Metabolites annotated in mouse NIH/3T3 fibroblasts by positive-mode reversed-phase LC-MS

Wild-type and MAVS-overexpressing NIH/3T3 mouse fibroblasts were grown with or without doxorubicin, and cell extracts were analysed by untargeted reversed-phase LC-MS in positive ion mode. MAVS sits on the outer mitochondrial membrane and passes signals from cytosolic RNA sensors to the interferon and NF-κB pathways. Doxorubicin, a DNA-damaging topoisomerase II poison, is used to induce cellular senescence. The compounds listed were annotated across all conditions combined.

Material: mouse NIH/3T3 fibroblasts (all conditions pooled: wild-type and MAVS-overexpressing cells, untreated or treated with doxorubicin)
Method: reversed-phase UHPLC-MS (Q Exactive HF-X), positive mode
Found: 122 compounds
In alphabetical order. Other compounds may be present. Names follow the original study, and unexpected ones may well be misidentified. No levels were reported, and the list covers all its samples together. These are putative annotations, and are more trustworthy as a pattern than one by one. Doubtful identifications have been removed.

1-Methyladenosine; 5'-Methylthioadenosine; Adenine; ADMA; Arginine; Argininosuccinic acid; Asparagine; CAR 6:0; Carnitine; CDP-choline; Creatine; Cys-Gly; Cysteine-glutathione disulfide; gamma-Glu-Gln; gamma-Glu-Glu; gamma-Glu-Leu; gamma-Glu-Val; Gln-Gly; Glu-Pro; Glu-Thr; Glu-Tyr; Glutamine.
Glutaric acid; Glutathione; Glutathione disulfide; Gly-Glu; Gly-Trp; Gly-Tyr; Glycerophosphocholine; Guanosine; His-Gly; His-Leu; Histidine; Ile-Ile; Ile-Ser; Ile-Trp; Inosine; Kynurenine; Leu-Arg; Leu-Glu; Leu-Lys; Leu-Phe; Leu-Val; Leucine.
LPC 16:0; LPC 18:1; LPC 20:2; LPC 20:4; LPC O-18:0; LPE 16:0; LPE 18:1; LPE 18:2; LPE 20:3; LPE 20:4; LPE 22:4; LPE 22:6; LPS 18:1; Lys-Gln; Lys-Leu; Lys-Met; Lys-Phe; Mannose 6-phosphate; Met-Asn; Met-Met; Met-Pro; Methionine.
MG 14:0; MG 16:0; N-Acetylarginine; N-Acetylasparagine; N-Acetylneuraminic acid; N1-Acetylspermidine; N6,N6,N6-Trimethyllysine; N6,N6-Dimethyllysine; NAD+; NADP+; Nicotinamide; NMN; Ophthalmic acid; Pantothenic acid; Phe-Ala; Phe-Asn; Phe-Gly; Phe-Ser; Phe-Val; Phenylalanine; Phosphocreatine; Phosphoethanolamine.
Pro-Arg; Pro-Asp; Pro-Gly; Pro-Hyp; Pro-Ile; Pro-Phe; Pro-Tyr; Pro-Val; Pyridoxal 5'-phosphate; Pyridoxine; Riboflavin; S-Adenosylmethionine; S-Lactoylglutathione; Ser-Leu; Ser-Phe; Ser-Val; SPB 16:1;O2; Spermidine; Spermine; Sphinganine; Thiamine; Thr-Leu.
Thr-Phe; Trp-Arg; Tryptophan; Tyr-Gly; Tyr-Ile; Tyrosine; Val-Arg; Val-Gln; Val-Glu; Val-Lys; Val-Met; Val-Phe.

Positive mode captures amino acids, the glutathione system (reduced and oxidized glutathione, ophthalmic acid, gamma-glutamyl dipeptides), polyamines such as spermidine and spermine, and the cofactors NAD+, NADP+ and S-adenosylmethionine. Lysophosphatidylcholines and lysophosphatidylethanolamines, carnitine and creatine with phosphocreatine also feature. Vitamins such as thiamine, riboflavin and pyridoxine are standard culture medium components, so their presence may partly reflect uptake from the medium.